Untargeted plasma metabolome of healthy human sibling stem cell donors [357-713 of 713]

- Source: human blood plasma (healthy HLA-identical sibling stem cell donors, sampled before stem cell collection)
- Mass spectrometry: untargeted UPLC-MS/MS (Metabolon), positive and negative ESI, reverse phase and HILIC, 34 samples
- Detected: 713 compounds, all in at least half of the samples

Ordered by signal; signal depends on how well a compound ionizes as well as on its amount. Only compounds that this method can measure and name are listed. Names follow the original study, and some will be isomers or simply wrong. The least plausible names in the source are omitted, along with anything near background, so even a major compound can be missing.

Rank,Name,Seen in
357,Cer 32:1;O2,34/34
358,HexCer 18:1;O2/24:1;OH,34/34
359,3-Hydroxymyristic acid,34/34
360,Isoursodeoxycholic acid,34/34
361,3-Hydroxystearic acid,33/34
362,Glycodeoxycholic acid sulfate,31/34
363,9-Hydroxystearic acid,34/34
364,MG 16:0,34/34
365,gamma-Glu-Ala,33/34
366,Undecanoic acid,34/34
367,Caffeic acid sulfate,29/34
368,4-Pyridoxic acid,34/34
369,Methylmalonic acid,34/34
370,LPI 18:2,34/34
371,Ergothioneine,34/34
372,Methyl 4-hydroxybenzoate sulfate,33/34
373,CAR 24:0,34/34
374,6-Hydroxyindole sulfate,34/34
375,Glycochenodeoxycholic acid sulfate,34/34
376,PC P-16:0/16:1,34/34
377,Cer 18:0;O2/16:0,34/34
378,Palmitoylethanolamide,34/34
379,Palmitoylcholine,34/34
380,S-Sulfocysteine,34/34
381,SM 33:2;O2,34/34
382,4-Ethylphenyl sulfate,34/34
383,CAR 5:0,34/34
384,LPI 18:1,34/34
385,N-Formylmethionine,34/34
386,PE P-16:0/18:2,34/34
387,Homostachydrine,34/34
388,13-HODE or 9-HODE,34/34
389,gamma-Glu-Gly,33/34
390,Phenyllactic acid,34/34
391,PC 16:1_18:3,31/34
392,"5alpha-Pregnane-3beta,20alpha-diol disulfate",34/34
393,1-Methyluric acid,32/34
394,PE P-18:0/18:1,34/34
395,PS 18:0_20:4,30/34
396,Dihydroorotic acid,34/34
397,Perfluorooctanesulfonic acid,34/34
398,HexCer 18:2;O2/23:0,33/34
399,4-Allylphenol sulfate,34/34
400,1-Methylnicotinamide,34/34
401,N-Acetyltaurine,34/34
402,Taurochenodeoxycholic acid,33/34
403,FA 22:3,25/34
404,PE P-16:0/18:1,34/34
405,Orotidine,34/34
406,Taurolithocholic acid 3-sulfate,31/34
407,16-Hydroxyhexadecanoic acid,34/34
408,LPE P-18:0,34/34
409,MG 20:4,34/34
410,CAR 26:1,34/34
411,FA 22:2,34/34
412,Fumaric acid,34/34
413,DG 18:2_18:3,34/34
414,LacCer 18:1;O2/24:1,34/34
415,Caproic acid,22/34
416,Cysteine-glutathione disulfide,31/34
417,Octadecanedioic acid,33/34
418,2-Aminophenol sulfate,34/34
419,N-Acetylglutamic acid,34/34
420,3-Hydroxy-2-ethylpropionic acid,34/34
421,3-Hydroxyhippuric acid,34/34
422,7-Methyluric acid,33/34
423,Sphingosine,34/34
424,O-Sulfotyrosine,34/34
425,2-Hydroxynervonic acid,34/34
426,DG 16:0_22:6,30/34
427,"3beta,7alpha-Dihydroxy-5-cholestenoic acid",34/34
428,Linoleoylcholine,33/34
429,16alpha-Hydroxy-DHEA 3-sulfate,33/34
430,Thymol sulfate,34/34
431,Cys-Gly,33/34
432,"2,3-Dihydroxyisovaleric acid",34/34
433,Urocanic acid,34/34
434,3-Hydroxydodecanoic acid,33/34
435,3-Hydroxydecanoic acid,34/34
436,2-Furoylglycine,34/34
437,Hexadecanedioic acid,34/34
438,Cer 17:1;O2/16:0,34/34
439,Hydrocinnamic acid,30/34
440,Maleic acid,34/34
441,"Androstenediol (3alpha,17alpha) monosulfate",32/34
442,3-Methoxycatechol sulfate,32/34
443,N-Acetylneuraminic acid,34/34
444,N-Acetylglucosamine or N-Acetylgalactosamine,34/34
445,Glycochenodeoxycholic acid glucuronide,34/34
446,Ferulic acid 4-sulfate,30/34
447,CAR 20:4,32/34
448,Methionine sulfone,34/34
449,Salicylic acid,34/34
450,MG 16:1,27/34
451,21-Hydroxypregnenolone disulfate,32/34
452,LPE P-16:0,34/34
453,CAR 6:0,34/34
454,Kynurenic acid,34/34
455,LPI 16:0,34/34
456,S-Methylcysteine,34/34
457,2-Oxobutanoic acid,30/34
458,DG 16:0_18:3,27/34
459,Ursodeoxycholic acid,32/34
460,Eicosanedioic acid,34/34
461,5-Methyluridine,34/34
462,2-Hydroxy-3-methylpentanoic acid,34/34
463,4-Hydroxyhippuric acid,34/34
464,Tetradecanedioic acid,33/34
465,Cortisol,30/34
466,CAR 20:3,34/34
467,7-Methylxanthine,23/34
468,Acesulfame,20/34
469,Pristanic acid,31/34
470,Thioproline,34/34
471,2-Hydroxyglutaric acid,34/34
472,3-Hydroxyoctanoic acid,34/34
473,Argininic acid,34/34
474,SM 38:3;O2,34/34
475,3-Methylglutaconic acid,34/34
476,"1,2,3-Benzenetriol sulfate",32/34
477,Oleoylcholine,31/34
478,gamma-Glu-Thr,34/34
479,N-Acetylarginine,32/34
480,CAR 18:3,34/34
481,2-Hydroxyisocaproic acid,34/34
482,Pregnenolone sulfate,31/34
483,N-Palmitoyl serine,34/34
484,Dodecanedioic acid,34/34
485,Serotonin,31/34
486,3-Hydroxyhexanoic acid,34/34
487,gamma-Glu-Lys,33/34
488,Cer 18:0;O2/18:0,33/34
489,CAR 17:0,34/34
490,gamma-Glu-Val,34/34
491,CAR 20:1,32/34
492,MG 14:0,25/34
493,gamma-Glu-Leu,34/34
494,LPC 24:0,34/34
495,Tiglylcarnitine,34/34
496,N-Acetylputrescine,34/34
497,N-Acetylcarnosine,34/34
498,N6-Acetyllysine,34/34
499,1-Methyladenosine,34/34
500,Taurodeoxycholic acid,27/34
501,p-Cresol glucuronide,30/34
502,Dopamine 3-O-sulfate,34/34
503,Oleoyl ethanolamide,34/34
504,PE 18:1_22:6,30/34
505,5-Bromotryptophan,34/34
506,Cer 18:2;O2/18:0,33/34
507,Arachidonoylcholine,33/34
508,Cholest-4-en-3-one,31/34
509,N-Acetylmethionine,34/34
510,2-Hydroxyoctanoic acid,34/34
511,Heptanoic acid,33/34
512,Stearoylcholine,26/34
513,1-Methylimidazoleacetic acid,34/34
514,N-Acetylglutamine,34/34
515,Erythritol,31/34
516,Chiro-inositol,21/34
517,epsilon-(gamma-Glutamyl)lysine,33/34
518,Arabinose,33/34
519,Cer 35:1;O2,34/34
520,3-(3-Hydroxyphenyl)propanoic acid,30/34
521,4-Hydroxyphenylpyruvic acid,34/34
522,HexCer 18:1;O2/23:1 or HexCer 17:1;O2/24:1,27/34
523,LacCer 18:1;O2/22:0,34/34
524,Sphinganine,34/34
525,LPG 18:1,21/34
526,"1,3-Dimethyluric acid",31/34
527,MG 22:6,30/34
528,Glycerophosphoethanolamine,34/34
529,Quinolinic acid,34/34
530,Picolinic acid,34/34
531,Thyroxine,34/34
532,Cinnamoylglycine,32/34
533,1-Pyrroline-5-carboxylic acid,33/34
534,Cholic acid,32/34
535,FA 24:6,21/34
536,Androsterone glucuronide,29/34
537,CAR 5:0;DC,34/34
538,Glutaric acid,34/34
539,2-Aminooctanoic acid,34/34
540,Azelaic acid,34/34
541,N-Palmitoylglycine,34/34
542,Isovaleric acid,18/34
543,CAR 20:2,34/34
544,Methyl glucopyranoside,32/34
545,Sucrose,34/34
546,Methylsuccinic acid,34/34
547,Glycerol 3-phosphate,34/34
548,LPA 18:2,34/34
549,Cortisone,29/34
550,CAR 24:1,33/34
551,Maltose,34/34
552,AMP,34/34
553,N-Acetyl-beta-alanine,34/34
554,MG 18:3,24/34
555,LPE P-18:1,34/34
556,2-Hydroxyeicosanoic acid,31/34
557,CAR 20:0,34/34
558,1-Methylhistidine,34/34
559,Tartaric acid,29/34
560,beta-Citrylglutamic acid,34/34
561,1-Methylinosine,34/34
562,Hydantoin-5-propionic acid,34/34
563,Taurocholic acid,30/34
564,N-Oleoyl serine,34/34
565,gamma-Glu-Phe,34/34
566,2-Hydroxybehenic acid,34/34
567,"12,13-DiHOME",34/34
568,Propyl 4-hydroxybenzoate sulfate,19/34
569,3-Phosphoglyceric acid,32/34
570,gamma-CEHC,34/34
571,2-Isopropylmalic acid,22/34
572,"1,3,7-Trimethyluric acid",30/34
573,Succinimide,34/34
574,C-Glycosyltryptophan,34/34
575,N-Acetylvaline,34/34
576,Etiocholanolone glucuronide,30/34
577,Ribitol,34/34
578,6-Oxopiperidine-2-carboxylic acid,34/34
579,4-Vinylguaiacol sulfate,26/34
580,Docosanedioic acid,34/34
581,Xylose,30/34
582,5-Hydroxylysine,28/34
583,3-Hydroxybutyrylcarnitine,26/34
584,N1-Acetylspermidine or N8-Acetylspermidine,31/34
585,gamma-Glu-His,33/34
586,Cystathionine,26/34
587,Vanillylmandelic acid,34/34
588,Phenylpyruvic acid,34/34
589,"5alpha-Pregnan-3beta,20alpha-diol sulfate",28/34
590,Glycerophosphoglycerol,34/34
591,Sebacic acid,32/34
592,LPG 18:2,31/34
593,N-Acetylphenylalanine,34/34
594,Gentisic acid,33/34
595,MG 20:3,26/34
596,Linoleoyl ethanolamide,34/34
597,"5alpha-Androstane-3beta,17alpha-diol disulfate",25/34
598,"9,10-DiHOME",34/34
599,LPG 16:0,32/34
600,2'-O-Methylcytidine,31/34
601,Succinylcarnitine,33/34
602,CAR 22:0,24/34
603,o-Cresol sulfate,33/34
604,Spermidine,34/34
605,N-Acetyl-1-methylhistidine,28/34
606,Pregnanediol 3-O-glucuronide,28/34
607,gamma-Glu-Met,33/34
608,N-Acetylhistidine,33/34
609,gamma-Glu-Tyr,33/34
610,Isovalerylglycine,31/34
611,N-Formylanthranilic acid,34/34
612,N-Palmitoyltaurine,29/34
613,Hexanoylglutamine,31/34
614,4-Hydroxyphenylacetic acid,18/34
615,Hyocholic acid,33/34
616,4-Guanidinobutanoic acid,30/34
617,Pro-Gly,26/34
618,"5alpha-Pregnan-3beta,20beta-diol monosulfate",31/34
619,gamma-Glu-Glu,30/34
620,CAR 22:5,23/34
621,Salicyluric acid,33/34
622,Uracil,27/34
623,"3,7-Dimethyluric acid",29/34
624,3-Hydroxysebacic acid,30/34
625,Eugenol sulfate,30/34
626,Inosine,34/34
627,Galactosylhydroxylysine,30/34
628,Isobutyrylglycine,26/34
629,CAR 22:6,26/34
630,Docosahexaenoylcholine,22/34
631,2-Hydroxyadipic acid,25/34
632,N-Oleoyl taurine,26/34
633,N6-Carboxymethyllysine,29/34
634,2-Aminoadipic acid,34/34
635,N-Acetylleucine,34/34
636,"N2,N5-Diacetylornithine",33/34
637,Hypotaurine,34/34
638,Glycolithocholic acid,19/34
639,N-Acetyltyrosine,33/34
640,"5alpha-Androstane-3beta,17beta-diol monosulfate",26/34
641,Dimethyl sulfone,21/34
642,3-Methoxytyrosine,34/34
643,Androsteroid monosulfate C19H28O6S,27/34
644,3-Acetylphenol sulfate,28/34
645,5'-Methylthioadenosine,27/34
646,N-Acetylcitrulline,32/34
647,5-Hydroxyhexanoic acid,26/34
648,Tyramine O-sulfate,30/34
649,Propionylglycine,30/34
650,Adenosine,33/34
651,N-Acetyltryptophan,34/34
652,Glycohyocholic acid,26/34
653,Umbelliferone sulfate,25/34
654,N-Stearoyltaurine,26/34
655,Hydroquinone sulfate,32/34
656,gamma-Glu-Ile,33/34
657,N6-Carbamoylthreonyladenosine,34/34
658,Dihomo-linolenoylcholine,21/34
659,Sphinganine 1-phosphate,34/34
660,LPA 16:0,25/34
661,N-Acetylisoleucine,31/34
662,"5alpha-Androstane-3alpha,17beta-diol disulfate",19/34
663,4-Hydroxyphenylacetylglutamine,33/34
664,"N2,N2-Dimethylguanosine",34/34
665,Vanillactic acid,33/34
666,Suberic acid,20/34
667,Dihydroferulic acid,20/34
668,Campesterol,18/34
669,Phenylacetylglutamic acid,33/34
670,Acisoga,30/34
671,Tauroursodeoxycholic acid,18/34
672,Imidazoleacetic acid,18/34
673,Adenine,30/34
674,3-Ureidopropionic acid,34/34
675,2'-O-Methyluridine,34/34
676,N-Formylphenylalanine,25/34
677,Vanillic alcohol sulfate,21/34
678,gamma-Glu-Trp,33/34
679,Dopamine 4-sulfate,27/34
680,Cytidine,33/34
681,N-Stearoylserine,24/34
682,beta-Sitosterol,18/34
683,Xanthurenic acid,31/34
684,LPA 20:4,18/34
685,3-(3-Hydroxyphenyl)propionic acid sulfate,24/34
686,2-Oxoarginine,27/34
687,N4-Acetylcytidine,26/34
688,4-Acetylphenol sulfate,27/34
689,CAR 8:0;DC,17/34
690,CAR 6:0;DC,19/34
691,2-Aminoheptanoic acid,32/34
692,Phenylacetic acid,26/34
693,Phenylacetylglycine,23/34
694,LPG 18:0,17/34
695,Indoleacetyl glutamine,23/34
696,Isoeugenol sulfate,18/34
697,2-Methoxyresorcinol sulfate,18/34
698,cAMP,32/34
699,N-Acetylkynurenine,20/34
700,Lanthionine,17/34
701,Imidazolepropionic acid,24/34
702,3-Methoxytyramine sulfate,32/34
703,S-Adenosylhomocysteine,28/34
704,Succinyladenosine,28/34
705,3beta-Hydroxy-5-cholenoic acid,20/34
706,Hexanoylglycine,17/34
707,"5alpha-Androstan-3alpha,17alpha-diol monosulfate",20/34
708,17alpha-Hydroxypregnenolone 3-sulfate,18/34
709,Indole-3-carboxylic acid,24/34
710,Testosterone sulfate,19/34
711,Deoxyuridine,20/34
712,N-Acetyl-3-methylhistidine,18/34
713,7-Hydroxyindole sulfate,20/34